## Annotated leaf metabolites of Anteremanthus hatschbachii

Dried leaves of Anteremanthus hatschbachii, a Brazilian Asteraceae of the ironweed tribe, were extracted with aqueous ethanol and defatted with hexane. The extract was then analysed by liquid chromatography with high-resolution mass spectrometry. The work screened Asteraceae species for inhibitors of Leishmania major dihydroorotate dehydrogenase, which catalyses the fourth step of de novo pyrimidine synthesis.

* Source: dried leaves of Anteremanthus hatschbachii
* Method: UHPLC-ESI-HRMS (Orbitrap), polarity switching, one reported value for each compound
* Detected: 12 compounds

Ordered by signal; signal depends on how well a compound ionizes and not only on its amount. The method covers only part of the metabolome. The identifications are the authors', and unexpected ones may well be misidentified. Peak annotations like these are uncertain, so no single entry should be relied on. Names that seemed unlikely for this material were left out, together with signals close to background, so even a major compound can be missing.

* Quinic acid
* 1,5-Dicaffeoylquinic acid
* 5-O-Feruloylquinic acid
* Methyl 5-O-caffeoylquinate
* 3,5-Dicaffeoylquinic acid
* 4,5-Dicaffeoylquinic acid
* Kaempferol
* Luteolin
* Quercetin
* Methyl 4-O-caffeoylquinate
* 3-O-Caffeoyl-2-(2-butyl)-2-hydroxybutanedioic acid
* Ferulic acid

Quinic acid and a range of caffeoyl- and feruloylquinic acid esters dominate this list. The flavonoids annotated are the aglycones kaempferol, luteolin and quercetin.